== 2-Deoxyglucose 6-phosphate ==

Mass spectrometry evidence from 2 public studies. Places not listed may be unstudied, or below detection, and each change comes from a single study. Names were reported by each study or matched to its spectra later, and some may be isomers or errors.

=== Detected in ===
cultured cells (Saccharomyces cerevisiae) | 1 study

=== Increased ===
2-deoxyglucose (24 h) vs untreated, in human glioblastoma UVW cells expressing the noradrenaline transporter: 360-fold (n=4)
2-deoxyglucose plus metformin (24 h) vs untreated, in human glioblastoma UVW cells expressing the noradrenaline transporter: 350-fold (n=4)